## TG 16:0_38:5

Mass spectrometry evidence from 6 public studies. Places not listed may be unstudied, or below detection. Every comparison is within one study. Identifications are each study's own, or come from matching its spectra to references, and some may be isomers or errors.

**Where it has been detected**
• N/TERT-1 cells (Homo sapiens) — 1 study
• blood serum (Homo sapiens) — 1 study
• blood plasma (Homo sapiens) — 1 study
• breast cancer cell lines (Homo sapiens) — 1 study
• EO771 cells (Mus musculus) — 1 study

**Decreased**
• lymphatic endothelial cell ablation (Lyve1-DTA) vs Lyve1-tdTomato control, both after tooth extraction — upper jaw bone around the first molar extraction site of 10-week-old mice — 1.5x (n=6)